Glycochenodeoxycholic acid

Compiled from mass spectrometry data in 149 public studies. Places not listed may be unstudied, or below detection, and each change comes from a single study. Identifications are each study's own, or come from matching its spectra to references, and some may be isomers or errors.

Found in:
* blood plasma (Homo sapiens); 44 studies
* blood serum (Homo sapiens); 33 studies
* feces (Homo sapiens); 24 studies
* blood (Homo sapiens); 6 studies
* blood serum (Rattus norvegicus); 5 studies
* urine (Homo sapiens); 3 studies
* liver (Mus musculus); 3 studies
* blood serum (Sus scrofa); 3 studies
* blood serum (Bos taurus); 2 studies
* liver (Homo sapiens); 2 studies
* red blood cells (Homo sapiens); 2 studies
* feces (Mus musculus); 2 studies
* colon contents (Mus musculus); 2 studies
* cecal contents (Mus musculus); 2 studies
* jejunal contents (Sus scrofa); 2 studies
* blood plasma (Bos taurus); 1 study
* umbilical cord blood (Homo sapiens); 1 study
* meconium (Homo sapiens); 1 study
* saliva (Homo sapiens); 1 study
* colorectal tumor (Homo sapiens); 1 study
* dried blood spot (Homo sapiens); 1 study
* diabetic foot ulcer (Homo sapiens with Staphylococcus aureus); 1 study
* skin (Homo sapiens); 1 study
* HepaRG cells (Homo sapiens); 1 study
* hepatocytes (Homo sapiens); 1 study
* blood plasma (Homo sapiens with Trypanosoma brucei); 1 study
* colorectum (Homo sapiens); 1 study
* pancreas (Homo sapiens); 1 study
* hepatocellular carcinoma (Mus musculus); 1 study
* bile (Mus musculus); 1 study
* gut contents (Mus musculus); 1 study
* blood plasma (Mus musculus); 1 study
* feces (Ovis aries); 1 study
* blood serum (Ovis aries); 1 study
* feces (Rattus norvegicus); 1 study
* liver (Rattus norvegicus); 1 study
* blood plasma (Rattus norvegicus); 1 study
* jejunal contents (Sus scrofa with Limosilactobacillus reuteri); 1 study
* cecal content (Sus scrofa); 1 study
* blood plasma (Sus scrofa); 1 study
* cervix (Sus scrofa); 1 study
* jejunal contents (Sus scrofa with Limosilactobacillus vaginalis); 1 study
* heart (Sus scrofa); 1 study
* liver (Sus scrofa); 1 study
* ileum (Sus scrofa); 1 study

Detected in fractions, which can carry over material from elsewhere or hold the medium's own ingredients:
* red blood cells, erythrocytes (Homo sapiens); 1 study
* HepaRG cells, culture medium (Homo sapiens); 1 study
* hepatocytes, culture medium (Homo sapiens); 1 study

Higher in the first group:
* constant light vs normal light, both on a Western diet — gallbladder bile of mice fed a Western diet — 1.6x (n=3)
* transplant recipients without GVHD (day 90) vs healthy sibling donors — human EDTA blood plasma from adults in HLA-identical sibling stem cell transplant pairs — 1.5x (n=30)
* total flavonoids of Rhizoma Drynariae (67.5 mg/kg/d) vs untreated, both ovariectomized — blood serum of female Sprague-Dawley rats — 8.8x (n=8)
* liver cirrhosis vs healthy — human blood serum — 17x (n=26)
* DSS-induced colitis vs normal control — cecal contents of female C57BL/6N mice — 2.8x (n=6)
* inflammatory bowel disease vs healthy controls — human feces — 12x (n=43)

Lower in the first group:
* 13:00 before lunch vs 9:00, both fasting since the previous night — whole blood of adult human volunteers — 4.2x (n=4)
* 58 h vs 10 h fasting — whole blood of healthy young human volunteers — 5.4x (n=4)
* natural bodybuilders vs untrained men, at rest — venous blood serum of healthy adult men — 3.3x (n=7)
* fatal vs asymptomatic COVID-19 — serum of adult COVID-19 patients without major comorbidities — 2.3x (n=16)
* Lactobacillus xujianguonis HT111-2 vs no treatment, both with DSS colitis — cecal contents of female C57BL/6N mice — 16x (n=6)
* Lactobacillus xujianguonis 06-2 vs no treatment, both with DSS colitis — cecal contents of female C57BL/6N mice — 15x (n=6)
* 5 µM tebufenpyrad (24 h) vs DMSO control — human HepaRG cells — 2.4x (n=3)
* 10 µM tebufenpyrad (24 h) vs DMSO control — human HepaRG cells — 2.3x (n=3)
* oral L. vaginalis strain 244 vs PEDV infection alone — jejunal contents of neonatal piglets — 1.5x (n=3)
* 13:00 before lunch vs 9:00, both fasting since the previous night — red blood cells of adult human volunteers — 3.3x (n=4)
* 58 h vs 10 h fasting — red blood cells separated from blood of healthy young human volunteers — 6.6x (n=4)

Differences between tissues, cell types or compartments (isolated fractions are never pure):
* red blood cells vs plasma, after 10 h fasting — Homo sapiens — 1.8x lower (n=4)